Title: Gln-Gln

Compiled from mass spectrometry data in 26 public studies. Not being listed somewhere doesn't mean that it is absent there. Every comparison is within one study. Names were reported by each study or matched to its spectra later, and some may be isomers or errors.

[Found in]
liver (Mus musculus)  2 studies
colon contents (Mus musculus)  2 studies
intestinal contents (Acrossocheilus fasciatus)  1 study
fruiting body (Auricularia heimuer)  1 study
hindgut (Cyprinus carpio)  1 study
hindgut (Cyprinus carpio with Aeromonas hydrophila)  1 study
intestinal contents (Cyprinus carpio)  1 study
liver (Eleutheronema tetradactylum)  1 study
brain (Eleutheronema tetradactylum)  1 study
cecal contents (Gallus gallus)  1 study
jejunal contents (Gallus gallus)  1 study
colon (Homo sapiens)  1 study
saliva (Homo sapiens)  1 study
colon (Macaca fascicularis)  1 study
intestinal contents (Micropterus salmoides)  1 study
heart left ventricle (Mus musculus)  1 study
cecal contents (Mus musculus)  1 study
intestinal contents (Mus musculus)  1 study
feces (Mus musculus)  1 study
gill (Penaeus vannamei)  1 study
root (Prunus mume with Prunus persica)  1 study
root (Prunus mume)  1 study
liver (Rattus norvegicus)  1 study
colon (Rattus norvegicus)  1 study

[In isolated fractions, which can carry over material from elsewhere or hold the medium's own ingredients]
cultured cells, culture medium (Enterococcus faecium)  1 study
cultured cells, culture medium (Limosilactobacillus fermentum)  1 study

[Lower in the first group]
LB broth culture supernatant for Sphingomonas paucimobilis; Sphingomonas paucimobilis-conditioned vs uninoculated LB medium: 31-fold (n=3)
root graft interface of Prunus mume 'Longyan' grafted plants; Prunus mume rootstock vs Prunus persica rootstock: 3.7-fold (n=6)